Negative-mode serum metabolites named in Korean bariatric surgery patients

This untargeted survey used serum from Korean adults with obesity, drawn before and four weeks after sleeve gastrectomy or Roux-en-Y gastric bypass. Both operations cause rapid weight loss and improve diabetes and fatty liver. Bypass also reroutes food past the duodenum and upper jejunum, so food meets bile only further down the small intestine. Methanol extracts were run by reverse-phase liquid chromatography–mass spectrometry in negative ion mode.

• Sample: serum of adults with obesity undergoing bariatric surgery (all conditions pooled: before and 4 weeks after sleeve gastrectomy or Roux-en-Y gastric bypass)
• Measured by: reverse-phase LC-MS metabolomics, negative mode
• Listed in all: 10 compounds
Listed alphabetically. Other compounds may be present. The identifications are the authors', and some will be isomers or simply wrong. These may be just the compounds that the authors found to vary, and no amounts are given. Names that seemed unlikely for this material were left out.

• Glycochenodeoxycholic acid
• Glycodeoxycholic acid
• LPE 18:2
• p-Cresol sulfate
• PC 32:1
• PC 36:3
• PC 36:5
• PC 38:3
• PC 38:4
• PC 38:6

Metabolites were identified mainly when they differed around surgery, so the list is a selection and not a full profile. Glycine-conjugated bile acids and p-cresol sulfate appear alongside phosphatidylcholines. p-Cresol sulfate is made by the liver from p-cresol, a product of gut bacteria acting on tyrosine.